Positive-mode lipid profile of untreated human SW1990 pancreatic cancer cells

SW1990 is a human pancreatic ductal adenocarcinoma cell line. Untreated cells in logarithmic growth were harvested by scraping and extracted with dichloromethane/methanol. Their lipids were measured by reverse-phase LC-MS/MS in positive ionization mode, which captures choline phospholipids, glycerolipids, sphingolipids and acylcarnitines.

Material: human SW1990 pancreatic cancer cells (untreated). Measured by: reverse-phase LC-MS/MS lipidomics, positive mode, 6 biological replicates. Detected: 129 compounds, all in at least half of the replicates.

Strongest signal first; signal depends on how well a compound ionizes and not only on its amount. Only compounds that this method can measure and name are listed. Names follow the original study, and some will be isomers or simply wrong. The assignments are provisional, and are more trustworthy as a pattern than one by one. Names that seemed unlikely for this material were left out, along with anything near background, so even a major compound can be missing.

- PC O-18:1_16:0
- PC O-16:0_16:1
- PE P-16:0_22:5
- PE P-16:0_22:6
- PE P-16:0_20:4
- PE P-16:0_18:1
- PE P-18:1_22:6
- PC O-16:0_20:4
- PE P-18:1_20:4
- PE P-16:0_20:5
- PC O-16:0_18:2
- PE P-18:1_22:5
- PE P-18:0_20:4
- PC O-18:1_20:4
- PE P-16:0_16:1
- PE P-18:0_22:5
- PE P-18:0_22:6
- PC 14:0_16:1
- PC 18:0_22:5
- PC O-18:0_16:0
- PC 14:0_18:2
- PC 16:0_18:1
- PC 16:0_16:1
- TG 16:0_16:0_16:0
- PC O-16:0_16:0
- CAR 16:0
- Cer 18:1;O2/24:1
- CAR 18:1
- TG 16:0_16:0_16:1
- PC O-18:1_22:6
- SM 18:1;O2/16:0
- TG 16:1_18:1_18:1
- Cer 18:1;O2/24:0
- PC O-18:1_18:2
- PC O-18:0_20:4
- PC 18:0_18:2
- PE P-16:0_18:2
- TG 16:0_18:1_18:1
- Hex2Cer 18:1;O2/16:0
- TG 16:0_16:0_18:0
- PC 16:0_18:2
- SPB 18:1;O2
- LPC 16:1
- CAR 16:1
- PC 14:0_16:0
- Cer 18:1;O2/16:0
- PE P-16:0_16:0
- PC O-18:0_22:6
- PE P-16:0_20:3
- TG 16:0_18:0_18:1
- TG 16:1_16:1_18:1
- TG 14:0_16:0_18:1
- PC 16:0_20:5
- TG 14:0_16:0_16:0
- PC 16:0_16:0
- TG 18:1_18:1_18:1
- LPE 18:0
- TG 16:0_16:1_18:1
- SM 18:0;O2/16:0
- PE P-18:0_18:2
- Cer 18:1;O2/22:0
- TG 16:0_18:0_18:0
- TG 16:0_16:1_16:1
- TG 18:0_18:1_18:1
- TG 16:0_18:1_20:1
- TG 16:0_16:0_18:1
- TG 16:0_18:1_20:4
- PE P-18:0_22:4
- PC 18:1_22:6
- PC 18:0_18:1
- PE P-18:0_20:3
- PC 16:0_20:3
- TG 14:0_16:0_16:1
- CAR 5:0
- Hex2Cer 18:1;O2/24:0
- TG 14:0_16:1_18:1
- TG 18:1_18:1_20:1
- PE P-18:1_18:2
- LPC O-16:0
- LPE 18:1
- LPC 14:0
- TG 18:0_18:0_18:1
- CAR 14:0
- LPE P-16:0
- TG 16:0_16:1_18:2
- LPE 22:6
- PC 16:0_22:5
- PC 16:0_20:4
- Coenzyme Q10
- LPE 16:0
- PC O-18:0_18:2
- LPE 20:4
- SM 18:1;O2/14:0
- SPB 18:0;O2
- CAR 18:2
- PC 18:0_22:6
- TG 18:0_18:1_20:1
- PC 16:0_22:6
- TG 18:0_18:1_20:4
- Cer 18:1;O2/23:0
- TG 16:0_16:0_20:4
- Cer 18:1;O2/18:0
- SM 18:1;O2/24:0
- TG 18:1_18:1_18:2
- LPC O-18:1
- BMP 18:1_22:6
- LPC 20:3
- TG 16:0_18:2_18:2
- SM 18:1;O2/18:0
- CAR 18:0
- DG 18:0_22:6
- Cer 18:1;O2/14:0
- TG 16:1_18:1_18:2
- LPE 18:2
- CAR 2:0
- LPC O-18:0
- BMP 22:6_22:6
- LPC 18:1
- LPC 22:6
- Carnitine
- CAR 4:0
- BMP 16:0_22:6
- LPC 16:0
- CAR 3:0
- LPC 18:2
- CAR 6:0
- LPC 18:0
- LPC 20:4
- CAR 12:0

Ether-linked phosphatidylcholines and plasmalogen phosphatidylethanolamines rank highest, the latter mostly with polyunsaturated chains. Triacylglycerols, ceramides, sphingomyelins and long-chain acylcarnitines also appear. Bis(monoacylglycero)phosphate, a lipid of late endosomes and lysosomes, is detected at low intensity. The study describes three independent harvests per condition, so the six replicates likely include repeat measurements.